# N-Formylanthranilic acid

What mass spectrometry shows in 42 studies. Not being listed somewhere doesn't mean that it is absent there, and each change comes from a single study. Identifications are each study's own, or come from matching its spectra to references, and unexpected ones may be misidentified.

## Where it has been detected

  blood plasma (Homo sapiens)	12 studies
  blood serum (Mus musculus)	6 studies
  blood serum (Homo sapiens)	5 studies
  urine (Homo sapiens)	3 studies
  feces (Homo sapiens)	3 studies
  leaf (Amaranthus caudatus)	1 study
  leaf (Amaranthus cruentus)	1 study
  leaf (Amaranthus hypochondriacus)	1 study
  feces (Felis catus)	1 study
  colostrum (Homo sapiens)	1 study
  skin (Homo sapiens)	1 study
  seed (Medicago truncatula)	1 study
  cecal contents (Mus musculus)	1 study
  gastrocnemius muscle (Mus musculus)	1 study
  lung (Mus musculus)	1 study
  blood plasma (Mus musculus)	1 study
  placenta (Mus musculus)	1 study
  fetal serum (Mus musculus)	1 study
  quadriceps muscle (Mus musculus)	1 study
  feces (Mus musculus)	1 study
  grain (Oryza sativa)	1 study
  cecal content (Rattus norvegicus)	1 study
  blood serum (Rattus norvegicus)	1 study
  blood serum (Sus scrofa)	1 study
  heart (Sus scrofa)	1 study
  leaf (Vitis vinifera)	1 study

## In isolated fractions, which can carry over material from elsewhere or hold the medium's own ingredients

  cultured cells, culture medium (Morganella morganii)	1 study
  cultured cells, culture medium (Proteus mirabilis)	1 study
  cultured cells, culture medium (Providencia stuartii)	1 study

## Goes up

  esca scorched leaves vs healthy vines [leaves of field-grown Vitis vinifera 'Malvasia Fina' vines]: 4.4× (n=6)
  esca scorched vs chlorotic leaves [leaves of field-grown Vitis vinifera 'Malvasia Fina' vines]: 3.5× (n=6)
  chronic venous ulcer edge vs unwounded skin [skin biopsies from the lower leg of older human adults]: 2.4× (n=9)

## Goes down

  high-fat diet (NAFLD) vs standard chow, 12 weeks [blood serum of male C57BL/6 mice]: 2.1× (n=9)
  antibiotic treatment vs untreated [feces of female C57BL/6J mice]: 4.3× (n=8)
  cultivar Hopi Red Dye vs Golden Giant [leaves of 2-month-old greenhouse-grown Amaranthus cruentus plants]: 3.4× (n=3)